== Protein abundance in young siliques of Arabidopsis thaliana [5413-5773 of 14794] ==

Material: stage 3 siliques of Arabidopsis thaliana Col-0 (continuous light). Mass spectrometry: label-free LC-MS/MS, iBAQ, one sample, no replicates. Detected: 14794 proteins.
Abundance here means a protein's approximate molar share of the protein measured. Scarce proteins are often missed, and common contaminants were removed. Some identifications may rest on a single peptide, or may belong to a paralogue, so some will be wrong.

* SCPL43 (Serine carboxypeptidase-like 43): 17 ppm
* At4g02400 (U3 ribonucleoprotein (Utp) family protein): 17 ppm
* At2g33630 (3-beta hydroxysteroid dehydrogenase/isomerase domain-containing protein): 17 ppm
* PCMP-E38 (Pentatricopeptide repeat-containing protein At5g66500, mitochondrial): 17 ppm
* TGD3 (Protein TRIGALACTOSYLDIACYLGLYCEROL 3, chloroplastic): 17 ppm
* MAP65-6 (65-kDa microtubule-associated protein 6): 17 ppm
* At1g05730 (FAM136A-like protein (DUF842)): 17 ppm
* FIM5 (Fimbrin-5): 17 ppm
* NIC1 (Nicotinamidase 1): 17 ppm
* PDE338 (Protein PIGMENT DEFECTIVE 338, chloroplastic): 17 ppm
* At5g20600 (AT5g20600/F7C8_190): 17 ppm
* RPL13AC (Large ribosomal subunit protein uL13x): 17 ppm
* PAO2 (Polyamine oxidase 2): 17 ppm
* ADT1 (Arogenate dehydratase/prephenate dehydratase 1, chloroplastic): 17 ppm
* CRTISO (Prolycopene isomerase, chloroplastic): 17 ppm
* ASB1 (Anthranilate synthase beta subunit 1, chloroplastic): 17 ppm
* At1g24610 ((thale cress) hypothetical protein): 17 ppm
* At2g04410 (RPM1-interacting protein 4 (RIN4) family protein): 17 ppm
* At5g66090 (Cell wall integrity/stress response component): 17 ppm
* GCP3 (Gamma-tubulin complex component 3): 17 ppm
* At5g58782 (Dehydrodolichyl diphosphate synthase 4): 17 ppm
* MIOX2 (Inositol oxygenase 2): 17 ppm
* At1g62150 (Mitochondrial transcription termination factor family protein): 17 ppm
* At4g27900 (CCT motif family protein): 17 ppm
* GET1 (Protein GET1): 17 ppm
* BHLH128 (Transcription factor bHLH128): 17 ppm
* CSLA9 (Glucomannan 4-beta-mannosyltransferase 9): 17 ppm
* PHOX4 (Protein PHOX4): 17 ppm
* MAP70.4 (Microtubule-associated protein 70-4): 17 ppm
* ADF4 (Actin-depolymerizing factor 4): 17 ppm
* DCAF1 (DDB1- and CUL4-associated factor homolog 1): 17 ppm
* LSG1-2 (GTPase LSG1-2): 17 ppm
* AT3G12915: 17 ppm
* BRM (ATP-dependent helicase BRM): 17 ppm
* SQD2 (Sulfoquinovosyl transferase SQD2): 17 ppm
* At1g11905 (Endoplasmic reticulum transmembrane protein): 17 ppm
* FKBP16-1 (Peptidyl-prolyl cis-trans isomerase FKBP16-1, chloroplastic): 17 ppm
* ABCC2 (ABC transporter C family member 2): 17 ppm
* DGAT3 (Diacylglycerol O-acyltransferase 3): 17 ppm
* SHL (Chromatin remodeling protein SHL): 17 ppm
* At5g60030 (Uncharacterized protein): 17 ppm
* LCV2 (Protein LIKE COV 2): 17 ppm
* At5g05100 ((thale cress) hypothetical protein): 17 ppm
* IAMT1 (Indole-3-acetate O-methyltransferase 1): 17 ppm
* XRN4 (5'-3' exoribonuclease 4): 17 ppm
* HPAT3 (Hydroxyproline O-arabinosyltransferase 3): 17 ppm
* At2g04940 (Phospholipid scramblase): 17 ppm
* ATAB2 (Protein TAB2 homolog, chloroplastic): 17 ppm
* At1g72410 (COP1-interacting protein-like protein): 17 ppm
* GASA6 (Gibberellin-regulated protein 6): 17 ppm
* OTU1 (OVARIAN TUMOR DOMAIN-containing deubiquitinating enzyme 1): 17 ppm
* SMC4 (Structural maintenance of chromosomes protein 4): 17 ppm
* VTI12 (Vesicle transport v-SNARE 12): 17 ppm
* At2g19870 (rRNA methyltransferase 1, mitochondrial): 17 ppm
* At4g11860 (Uncharacterized protein AT4g11860): 17 ppm
* PAPS1 (Nuclear poly(A) polymerase 1): 17 ppm
* AT1G80620: 17 ppm
* CHMP1A (ESCRT-related protein CHMP1A): 17 ppm
* TCP22 (Transcription factor TCP22): 17 ppm
* TAF10 (Transcription initiation factor TFIID subunit 10): 17 ppm
* AT5G59840: 17 ppm
* SERK1 (Somatic embryogenesis receptor kinase 1): 17 ppm
* KIN2 (Stress-induced protein KIN2): 17 ppm
* RLP4 (Receptor-like protein 4): 17 ppm
* TTM1 (Inorganic pyrophosphatase TTM1): 17 ppm
* At4g26965 (NADH dehydrogenase [ubiquinone] 1 alpha subcomplex subunit 12): 17 ppm
* KCS12 (3-ketoacyl-CoA synthase 12): 17 ppm
* GRV2 (DnaJ homolog subfamily C GRV2): 17 ppm
* JOX2 (Jasmonate-induced oxygenase 2): 17 ppm
* AT5G15802: 17 ppm
* KEG (E3 ubiquitin-protein ligase KEG): 17 ppm
* SMC2-1 (Structural maintenance of chromosomes protein 2-1): 17 ppm
* ANN3 (Annexin D3): 17 ppm
* EMB506 (Ankyrin repeat domain-containing protein EMB506, chloroplastic): 17 ppm
* At5g19151 (Uncharacterized protein): 17 ppm
* AT5G38720: 17 ppm
* ARC5 (Dynamin-like protein ARC5): 17 ppm
* SBT2.1 (Subtilisin-like protease SBT2.1): 17 ppm
* ETG1 (Mini-chromosome maintenance complex-binding protein): 17 ppm
* At2g01070 (Lung seven transmembrane receptor family protein): 17 ppm
* At4g24290 (MACPF domain-containing protein At4g24290): 17 ppm
* AT5G37360: 17 ppm
* SYP43 (Syntaxin-43): 17 ppm
* At5g48790 (LOW PSII ACCUMULATION protein (DUF1995)): 16 ppm
* ASHR2 (Histone-lysine N-methyltransferase ASHR2): 16 ppm
* At2g22620 (rhamnogalacturonan endolyase): 16 ppm
* At5g24810 (ABC1 family protein): 16 ppm
* SPY (Probable UDP-N-acetylglucosamine--peptide N-acetylglucosaminyltransferase SPINDLY): 16 ppm
* SETH3 (Probable arabinose 5-phosphate isomerase): 16 ppm
* VIP4 (Protein LEO1 homolog): 16 ppm
* At1g76200 (NADH dehydrogenase [ubiquinone] 1 beta subcomplex subunit 2): 16 ppm
* MNS2 (Mannosyl-oligosaccharide 1,2-alpha-mannosidase MNS2): 16 ppm
* AT5G43100: 16 ppm
* At4g13230 (Uncharacterized protein At4g13230): 16 ppm
* At1g01920 (SET domain-containing protein): 16 ppm
* MAD1 (Mitotic spindle checkpoint protein MAD1): 16 ppm
* At4g04614 (At4g04614): 16 ppm
* COX11 (Cytochrome c oxidase assembly protein COX11, mitochondrial): 16 ppm
* At3g52220 ((thale cress) hypothetical protein): 16 ppm
* At3g33530 (Transducin family protein / WD-40 repeat family protein): 16 ppm
* ZFP2 (Zinc finger protein 2): 16 ppm
* NOA1 (NO-associated protein 1, chloroplastic/mitochondrial): 16 ppm
* FTSHI1 (Probable inactive ATP-dependent zinc metalloprotease FTSHI 1, chloroplastic): 16 ppm
* At4g04940 (Transducin family protein / WD-40 repeat family protein): 16 ppm
* NHL1 (NDR1/HIN1-like protein 1): 16 ppm
* At5g67050 (Alpha/beta-Hydrolases superfamily protein): 16 ppm
* At2g01190 (AT2G01190 protein): 16 ppm
* At5g19150 (ATP-dependent (S)-NAD(P)H-hydrate dehydratase): 16 ppm
* IYO (Transcriptional elongation regulator MINIYO): 16 ppm
* At4g32170 ((thale cress) hypothetical protein): 16 ppm
* AT4G14840: 16 ppm
* At1g48170 (Proteasome assembly chaperone): 16 ppm
* TAF4B (Transcription initiation factor TFIID subunit 4b): 16 ppm
* NADK3 (NADH kinase): 16 ppm
* At3g50120 (Uncharacterized protein): 16 ppm
* At5g46030 (Transcription elongation factor 1 homolog): 16 ppm
* At2g18630 (UPF0496 protein At2g18630): 16 ppm
* FTRA1 (Ferredoxin-thioredoxin reductase subunit A1, chloroplastic): 16 ppm
* At5g14450 (GDSL esterase/lipase At5g14450): 16 ppm
* At5g38990 (Probable receptor-like protein kinase At5g38990): 16 ppm
* At3g07660 (Flocculation protein (DUF1296)): 16 ppm
* At3g18270 (Dipeptide epimerase): 16 ppm
* At5g10050 (3-oxoacyl-[acyl-carrier-protein] reductase): 16 ppm
* At1g73350 (Ankyrin repeat protein): 16 ppm
* At2g24330 (Uncharacterized protein At2g24330): 16 ppm
* ATHX (Thioredoxin X, chloroplastic): 16 ppm
* At5g45910 (GDSL esterase/lipase At5g45910): 16 ppm
* OEP24A (Outer envelope pore protein 24A, chloroplastic): 16 ppm
* At4g24090 (Uncharacterized protein AT4g24090): 16 ppm
* At5g52580 (TBC1 domain family member 15): 16 ppm
* AHP3 (Histidine-containing phosphotransfer protein 3): 16 ppm
* At4g38225 (Glycerol kinase): 16 ppm
* At3g12210 ((thale cress) hypothetical protein): 16 ppm
* KIWI (RNA polymerase II transcriptional coactivator KIWI): 16 ppm
* At1g19940 (Endoglucanase 2): 16 ppm
* RDM1 (Protein RDM1): 16 ppm
* COIL (Coilin): 16 ppm
* CBSDUF1 (DUF21 domain-containing protein At4g14240): 16 ppm
* 5MAT (Malonyl-CoA:anthocyanidin 5-O-glucoside-6''-O-malonyltransferase): 16 ppm
* CLPF (Clp protease adapter protein ClpF, chloroplastic): 16 ppm
* At2g03270 (DNA helicase): 16 ppm
* At1g23180 (ARM repeat superfamily protein): 16 ppm
* At2g47060 (Probable receptor-like protein kinase At2g47060): 16 ppm
* FKBP20-1 (Peptidyl-prolyl cis-trans isomerase FKBP20-1): 16 ppm
* At1g17030 (Uncharacterized protein At1g17030/F20D23_27): 16 ppm
* ATARLB1: 16 ppm
* IPS3 (Probable inositol 3-phosphate synthase isozyme 3): 16 ppm
* PRMT3 (Probable protein arginine N-methyltransferase 3): 16 ppm
* RPS15C (Small ribosomal subunit protein uS19y): 16 ppm
* DIR15 (Dirigent protein 15): 16 ppm
* CIP7 (COP1-interacting protein 7): 16 ppm
* HPGT2 (Hydroxyproline O-galactosyltransferase HPGT2): 16 ppm
* BPG2 (GTP-binding protein BRASSINAZOLE INSENSITIVE PALE GREEN 2, chloroplastic): 16 ppm
* At5g47310 ((thale cress) hypothetical protein): 16 ppm
* At5g42280 (Uncharacterized protein At5g42280): 16 ppm
* FPGS2 (Folylpolyglutamate synthase): 16 ppm
* AT5G11480: 16 ppm
* At1g04990 (Zinc finger CCCH domain-containing protein 3): 16 ppm
* ndhH (NAD(P)H-quinone oxidoreductase subunit H, chloroplastic): 16 ppm
* PHT2-1 (Inorganic phosphate transporter 2-1, chloroplastic): 16 ppm
* TGH (G patch domain-containing protein TGH): 16 ppm
* ICR1 (Interactor of constitutive active ROPs 1): 16 ppm
* FTSHI5 (Probable inactive ATP-dependent zinc metalloprotease FTSHI 5, chloroplastic): 16 ppm
* APS3 (ATP-sulfurylase 3, chloroplastic): 16 ppm
* SCPL46 (Serine carboxypeptidase-like 46): 16 ppm
* UBC6 (Ubiquitin-conjugating enzyme E2 6): 16 ppm
* ABCF5 (ABC transporter F family member 5): 16 ppm
* NUDT15 (Nudix hydrolase 15, mitochondrial): 16 ppm
* At5g06480 (At5g06480): 16 ppm
* At1g06640 (1-aminocyclopropane-1-carboxylate oxidase homolog 2): 16 ppm
* AT1G34350: 16 ppm
* At2g04650 (Uncharacterized protein): 16 ppm
* SRM1 (Transcription factor SRM1): 16 ppm
* STY8 (Serine/threonine-protein kinase STY8): 16 ppm
* At5g18460 (Neprosin PEP catalytic domain-containing protein): 16 ppm
* ALDH2B7 (Aldehyde dehydrogenase family 2 member B7, mitochondrial): 16 ppm
* At3g60360 (Probable U3 small nucleolar RNA-associated protein 11): 16 ppm
* UPF2 (Regulator of nonsense transcripts UPF2): 16 ppm
* At5g25590 (Uncharacterized protein): 16 ppm
* VPS41 (Vacuolar protein sorting-associated protein 41 homolog): 16 ppm
* UGT84A1 (UDP-glycosyltransferase 84A1): 16 ppm
* At2g26780 (ARM repeat superfamily protein): 16 ppm
* LPPG (Lipid phosphate phosphatase gamma): 16 ppm
* LCB2a (Long chain base biosynthesis protein 2a): 16 ppm
* BOR3 (Probable boron transporter 3): 16 ppm
* HOZ (Non-canonical heme oxygenase HOZ, chloroplastic): 16 ppm
* At1g02160 (CHCH domain-containing protein): 16 ppm
* At3g26990 (At3g26990): 16 ppm
* At4g01410 (At4g01410): 16 ppm
* AT5G47590: 16 ppm
* AHL9 (AT-hook motif nuclear-localized protein 9): 16 ppm
* PAT08 (Protein S-acyltransferase 8): 16 ppm
* At5g11910 (Alpha/beta-Hydrolases superfamily protein): 16 ppm
* At2g35615 (Probable aspartic protease At2g35615): 16 ppm
* CALS2 (Callose synthase 2): 16 ppm
* At3g55252 (S-protein homolog): 16 ppm
* At3g27425 (ECA1-like gametogenesis related family protein): 16 ppm
* SDN1 (Small RNA degrading nuclease 1): 16 ppm
* At5g23390 (AT5g23390/T32G24_2): 16 ppm
* XDH1 (Xanthine dehydrogenase 1): 16 ppm
* At5g15750 (U3 small nucleolar ribonucleoprotein protein IMP3): 16 ppm
* COX6B-3 (Cytochrome c oxidase subunit 6b-3): 16 ppm
* At1g30440 (BTB/POZ domain-containing protein At1g30440): 16 ppm
* At5g07830 (Heparanase-like protein 1): 16 ppm
* At3g23530 (AT3g23510/MEE5_5): 16 ppm
* CML41 (Probable calcium-binding protein CML41): 16 ppm
* At1g03030 ((thale cress) hypothetical protein): 16 ppm
* PGRL1B (PGR5-like protein 1B, chloroplastic): 16 ppm
* ATTI2 (Defensin-like protein 193): 16 ppm
* CAR10 (Protein C2-DOMAIN ABA-RELATED 10): 16 ppm
* At5g25940 (Nodulin-like protein): 16 ppm
* AGD14 (Probable ADP-ribosylation factor GTPase-activating protein AGD14): 16 ppm
* MED20A (Mediator of RNA polymerase II transcription subunit 20a): 16 ppm
* GSTU27 (Glutathione S-transferase U27): 16 ppm
* At5g19130 (GPI transamidase component family protein / Gaa1-like family protein): 16 ppm
* At4g36150 (ADP-ribosyl cyclase/cyclic ADP-ribose hydrolase): 16 ppm
* At3g25680 (SLH domain protein): 16 ppm
* At1g03760 (Prefoldin chaperone subunit family protein): 16 ppm
* At3g04820 (Pseudouridine synthase family protein): 16 ppm
* At1g19430 (Probable methyltransferase PMT28): 16 ppm
* At4g28820 (At4g28820): 16 ppm
* At1g25375 (Metallo-hydrolase/oxidoreductase superfamily protein): 16 ppm
* NUP214 (Nuclear pore complex protein NUP214): 16 ppm
* At2g44200 (At2g44200/F6E13.34): 16 ppm
* STL2 (Probable glycosyltransferase STELLO2): 16 ppm
* FTSH10 (ATP-dependent zinc metalloprotease FTSH 10, mitochondrial): 16 ppm
* ABCI10 (ABC transporter I family member 10): 16 ppm
* At4g37920 (Uncharacterized protein At4g37920): 16 ppm
* CPSF30 (30-kDa cleavage and polyadenylation specificity factor 30): 16 ppm
* NUP96 (Nuclear pore complex protein NUP96): 16 ppm
* At5g24760 (Alcohol dehydrogenase-like 6): 16 ppm
* At3g09890 ((thale cress) hypothetical protein): 16 ppm
* KO (Ent-kaurene oxidase, chloroplastic): 15 ppm
* At5g35170 (Adenylate kinase 5, chloroplastic): 15 ppm
* ABCG34 (ABC transporter G family member 34): 15 ppm
* VIII-1 (Myosin-1): 15 ppm
* At1g04900 (Protein arginine methyltransferase NDUFAF7): 15 ppm
* ADK (Adenylate kinase 1, chloroplastic): 15 ppm
* NIT4 (Bifunctional nitrilase/nitrile hydratase NIT4): 15 ppm
* At2g44870 (Expressed protein): 15 ppm
* ENY (Zinc finger protein ENHYDROUS): 15 ppm
* DELTA-ADR (AP-3 complex subunit delta): 15 ppm
* PAT14 (Probable protein S-acyltransferase 14): 15 ppm
* LTO1 (Thiol-disulfide oxidoreductase LTO1): 15 ppm
* PRS3 (Ribose-phosphate pyrophosphokinase 3, chloroplastic): 15 ppm
* At2g15320 (Leucine-rich repeat (LRR) family protein): 15 ppm
* At5g13260 (Coiled-coil domain-containing protein SCD2): 15 ppm
* S40-1 (Protein S40-1): 15 ppm
* SRF7 (Protein STRUBBELIG-RECEPTOR FAMILY 7): 15 ppm
* NAR1 (Protein NAR1): 15 ppm
* LCKB2 (Sphingoid long-chain bases kinase 2, mitochondrial): 15 ppm
* At3g08910 (J domain-containing protein): 15 ppm
* PAI2 (N-(5'-phosphoribosyl)anthranilate isomerase 2, chloroplastic): 15 ppm
* At3g62240 (Putative zinc-finger protein): 15 ppm
* At1g31830 (Probable polyamine transporter At1g31830): 15 ppm
* At2g19490 (DNA repair protein recA homolog 3, mitochondrial): 15 ppm
* RH27 (DEAD-box ATP-dependent RNA helicase 27): 15 ppm
* At5g57410 ((thale cress) hypothetical protein): 15 ppm
* At1g11090 ((thale cress) hypothetical protein): 15 ppm
* LPR2 (Multicopper oxidase LPR2): 15 ppm
* RSA1 (Protein SHORT ROOT IN SALT MEDIUM 1): 15 ppm
* At1g48950 (Uncharacterized protein): 15 ppm
* CYP86A7 (Cytochrome P450 86A7): 15 ppm
* AT5G48240: 15 ppm
* FGT1 (Protein FORGETTER 1): 15 ppm
* NRPE1 (DNA-directed RNA polymerase V subunit 1): 15 ppm
* At4g30820 (Cyclin-dependent kinase-activating kinase assembly factor-related / CDK-activating kinase assembly factor-like protein): 15 ppm
* RH28 (DEAD-box ATP-dependent RNA helicase 28): 15 ppm
* SEC15A (Exocyst complex component SEC15A): 15 ppm
* At5g63280 ((thale cress) hypothetical protein): 15 ppm
* SHM7 (Serine hydroxymethyltransferase 7): 15 ppm
* IRX14 (Beta-1,4-xylosyltransferase IRX14): 15 ppm
* GPL1 (GLABROUS1 enhancer-binding protein-like 1): 15 ppm
* At4g25870 (At4g25870): 15 ppm
* SRP9 (Signal recognition particle 9 kDa protein): 15 ppm
* NRPB6A (DNA-directed RNA polymerases II, IV and V subunit 6A): 15 ppm
* IPP2 (Isopentenyl-diphosphate Delta-isomerase II, chloroplastic): 15 ppm
* HCC1 (Protein SCO1 homolog 1, mitochondrial): 15 ppm
* POB1 (BTB/POZ domain-containing protein POB1): 15 ppm
* At1g12830 (F13K23.8 protein): 15 ppm
* At5g52190 (At5g52190): 15 ppm
* At3g02510 (Regulator of chromosome condensation (RCC1) family protein): 15 ppm
* At2g31240 (Putative kinesin light chain): 15 ppm
* RH9 (DEAD-box ATP-dependent RNA helicase 9, mitochondrial): 15 ppm
* At5g10020 (Probable inactive receptor kinase At5g10020): 15 ppm
* STY13 (Serine/threonine-protein kinase STY13): 15 ppm
* SAC8 (Phosphoinositide phosphatase SAC8): 15 ppm
* At1g28570 (GDSL esterase/lipase At1g28570): 15 ppm
* At1g55360 (Uncharacterized protein At1g55360): 15 ppm
* ECA3 (Calcium-transporting ATPase 3, endoplasmic reticulum-type): 15 ppm
* At1g02180 (Ferredoxin-like protein): 15 ppm
* AMT1-1 (Ammonium transporter 1 member 1): 15 ppm
* TOL6 (TOM1-like protein 6): 15 ppm
* DIR19 (Dirigent protein 19): 15 ppm
* At1g06440 ((thale cress) hypothetical protein): 15 ppm
* QCT (Glutaminyl-peptide cyclotransferase): 15 ppm
* At1g16000 (GAG1At protein): 15 ppm
* At1g65000 (At1g65000): 15 ppm
* THE1 (Receptor-like protein kinase THESEUS 1): 15 ppm
* LPEAT1 (Lysophospholipid acyltransferase LPEAT1): 15 ppm
* EXPA11 (Expansin-A11): 15 ppm
* At5g58410 (E3 ubiquitin-protein ligase listerin): 15 ppm
* MEMB11 (Membrin-11): 15 ppm
* At5g64380 (fructose-bisphosphatase): 15 ppm
* At5g48660 (Endoplasmic reticulum transmembrane protein): 15 ppm
* At3g04760 (Pentatricopeptide repeat-containing protein At3g04760, chloroplastic): 15 ppm
* PDK ([Pyruvate dehydrogenase (acetyl-transferring)] kinase, mitochondrial): 15 ppm
* OFUT27 (O-fucosyltransferase 27): 15 ppm
* At1g72175 (E3 ubiquitin-protein ligase RNF170-like protein (DUF 1232)): 15 ppm
* PME21 (Probable pectinesterase/pectinesterase inhibitor 21): 15 ppm
* EIF3B-2: 15 ppm
* At5g28300 (Trihelix transcription factor GTL2): 15 ppm
* IF3-1 (Translation initiation factor IF3-1, mitochondrial): 15 ppm
* At5g25340 (SNRNP25 ubiquitin-like domain-containing protein): 15 ppm
* PRORP1 (Proteinaceous RNase P 1, chloroplastic/mitochondrial): 15 ppm
* EGY1 (Probable zinc metalloprotease EGY1, chloroplastic): 15 ppm
* At5g17670 (GPI inositol-deacylase): 15 ppm
* CPL1 (RNA polymerase II C-terminal domain phosphatase-like 1): 15 ppm
* ASIL2 (Trihelix transcription factor ASIL2): 15 ppm
* CUV (Pre-mRNA-splicing factor ATP-dependent RNA helicase DEAH7): 15 ppm
* IQD29 (Protein IQ-DOMAIN 29): 15 ppm
* At1g53710 (Calcineurin-like metallo-phosphoesterase superfamily protein): 15 ppm
* CLPB4 (Chaperone protein ClpB4, mitochondrial): 15 ppm
* JMJ24 (E3 ubiquitin-protein ligase JMJ24): 15 ppm
* At3g55677 (S-protein homolog): 15 ppm
* AT3G23570: 15 ppm
* DMR6 (Protein DOWNY MILDEW RESISTANCE 6): 15 ppm
* At3g52470 ((thale cress) hypothetical protein): 15 ppm
* At2g36930 (Expressed protein): 15 ppm
* ISE2 (DExH-box ATP-dependent RNA helicase DExH15 chloroplastic): 15 ppm
* DLD (D-lactate dehydrogenase [cytochrome], mitochondrial): 15 ppm
* At5g58190 (YTH domain-containing family protein): 15 ppm
* AT1G65540: 15 ppm
* At1g64385 (At1g64385): 15 ppm
* At1g43910 (AAA-ATPase At1g43910): 15 ppm
* PUX9 (Plant UBX domain-containing protein 9): 15 ppm
* At5g01460 (LIMR family protein At5g01460): 15 ppm
* At1g77260 (Probable methyltransferase PMT10): 15 ppm
* SRF6 (Protein STRUBBELIG-RECEPTOR FAMILY 6): 15 ppm
* At1g62850 (Class I peptide chain release factor): 15 ppm
* At2g20050/At2g20040 (Protein phosphatase 2C and cyclic nucleotide-binding/kinase domain-containing protein): 15 ppm
* MTACP1 (Acyl carrier protein 1, mitochondrial): 15 ppm
* CM1 (Chorismate mutase 1, chloroplastic): 15 ppm
* At1g63010 (SPX domain-containing membrane protein At1g63010): 15 ppm
* At3g03320 (ASCH domain-containing protein): 15 ppm
* IRK (Probable LRR receptor-like serine/threonine-protein kinase IRK): 15 ppm
* At2g27900 (AT2G27900 protein): 15 ppm
* GULLO3 (L-gulonolactone oxidase 3): 15 ppm
* SWC4 (SWR1-complex protein 4): 15 ppm
* At1g19370 (F18O14.9): 15 ppm
* MAP70.2 (Microtubule-associated protein 70-2): 15 ppm
* At5g14120 ((thale cress) hypothetical protein): 15 ppm
* PAO3 (Polyamine oxidase 3): 15 ppm
* TAF5 (Transcription initiation factor TFIID subunit 5): 15 ppm
* NUDT11 (Nudix hydrolase 11): 15 ppm
* SCPL7 (Serine carboxypeptidase-like 7): 15 ppm
* GCS1 (Mannosyl-oligosaccharide glucosidase GCS1): 15 ppm
* AGL8 (Agamous-like MADS-box protein AGL8): 15 ppm
* COAE (Dephospho-CoA kinase): 15 ppm
* AT5G18790: 15 ppm
* LSM3A (Sm-like protein LSM3A): 15 ppm